Phenylpropionylglycine

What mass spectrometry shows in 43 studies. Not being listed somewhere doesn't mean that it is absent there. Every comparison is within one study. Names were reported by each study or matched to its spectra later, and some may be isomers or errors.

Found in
- blood serum (Mus musculus): 14 studies
- urine (Homo sapiens): 4 studies
- feces (Homo sapiens): 3 studies
- feces (Mus musculus): 3 studies
- blood plasma (Mus musculus): 2 studies
- colon (Mus musculus): 2 studies
- liver (Mus musculus): 2 studies
- blood serum (Rattus norvegicus): 2 studies
- blood serum (Sus scrofa): 2 studies
- milk (Bos taurus): 1 study
- blood plasma (Homo sapiens): 1 study
- intestinal contents (Mus musculus): 1 study
- gastrocnemius muscle (Mus musculus): 1 study
- colonic contents (Mus musculus): 1 study
- colon contents (Mus musculus): 1 study
- placenta (Mus musculus): 1 study
- heart (Mus musculus): 1 study
- rumen fluid (Ovis aries): 1 study
- liver (Rattus norvegicus): 1 study
- colon (Rattus norvegicus): 1 study
- cecal contents (Rattus norvegicus): 1 study

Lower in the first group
- ketogenic diet vs control purified diet, at baseline (0 h) [blood serum of mice]: 2.1× (n=5)
- high-fat diet vs normal diet, both with LPS [blood serum of LPS-treated mice]: 13× (n=6)
- ultra-processed diet vs unprocessed diet (2 weeks each, crossover) [urine (spot and 24-h) of adults in an inpatient feeding trial]: 3× (n=20)